**Tyramine O-sulfate**

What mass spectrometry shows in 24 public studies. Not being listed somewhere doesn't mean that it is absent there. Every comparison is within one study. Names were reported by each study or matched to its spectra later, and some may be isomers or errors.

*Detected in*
- blood plasma (Homo sapiens)	12 studies
- blood serum (Homo sapiens)	6 studies
- urine (Homo sapiens)	4 studies
- feces (Homo sapiens)	2 studies
- feces (Felis catus)	1 study
- colostrum (Homo sapiens)	1 study
- ISE6 cells (Ixodes scapularis)	1 study
- ISE6 cells (Ixodes scapularis with Anaplasma phagocytophilum)	1 study
- ISE6 cells (Ixodes scapularis with Borrelia burgdorferi)	1 study
- ISE6 cells (Ixodes scapularis with Rickettsia buchneri)	1 study